## Lung metabolites in female ApoE-deficient mice switched from cigarette smoke to CHTP 1.2 aerosol versus continued smoking

Female ApoE-/- mice were exposed to 3R4F reference cigarette smoke for 3 months and then either switched to nicotine-matched aerosol from CHTP 1.2, a heat-not-burn product that heats tobacco with a carbon heat source, for 3 months, or kept on cigarette smoke for the full 6 months. A right lung lobe was profiled by untargeted liquid chromatography-mass spectrometry.

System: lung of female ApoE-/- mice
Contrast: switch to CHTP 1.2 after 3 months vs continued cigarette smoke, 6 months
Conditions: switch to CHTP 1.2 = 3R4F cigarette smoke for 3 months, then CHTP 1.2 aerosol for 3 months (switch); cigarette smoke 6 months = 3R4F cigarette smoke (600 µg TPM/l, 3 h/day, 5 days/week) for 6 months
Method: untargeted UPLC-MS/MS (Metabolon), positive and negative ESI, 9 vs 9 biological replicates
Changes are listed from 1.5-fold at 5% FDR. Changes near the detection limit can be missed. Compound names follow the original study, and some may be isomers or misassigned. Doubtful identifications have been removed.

Of 624 compounds tested, 2 were higher and 12 lower in “switch to CHTP 1.2” than in “cigarette smoke 6 months”.

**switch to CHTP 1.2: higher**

| Molecule | Fold change | q |
| --- | --- | --- |
| p-Cresol sulfate | 2.7x | 0.04 |
| 1-Methyl-4-imidazoleacetic acid | 1.7x | 0.02 |

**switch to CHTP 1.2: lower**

| Molecule | Fold change | q |
| --- | --- | --- |
| Cystathionine | 3.2x | 0.0002 |
| Biopterin | 2.9x | 0.009 |
| epsilon-(gamma-Glutamyl)lysine | 2.4x | 7e-05 |
| Dihydrobiopterin | 2.3x | 0.002 |
| Pterin | 2x | 0.04 |
| LPS 16:0 (tentative) | 1.8x | 0.002 |
| LPI 18:2 (tentative) | 1.7x | 0.02 |
| LPC P-16:0 (tentative) | 1.7x | 0.002 |
| Glycerophosphoinositol (tentative) | 1.7x | 0.002 |
| N-Acetylputrescine | 1.6x | 0.004 |
| MG 16:1 (tentative) | 1.6x | 0.05 |
| SM 18:0;O2/14:0 (tentative) | 1.6x | 0.01 |

Mice that switched have lower levels of cystathionine and of the pterins biopterin, dihydrobiopterin and pterin, products of the inflammation-induced GTP cyclohydrolase pathway, than mice that kept smoking. Several lysophospholipids also fall. Both groups were exposed at matched nicotine concentrations, so these differences point mainly to aerosol constituents other than nicotine.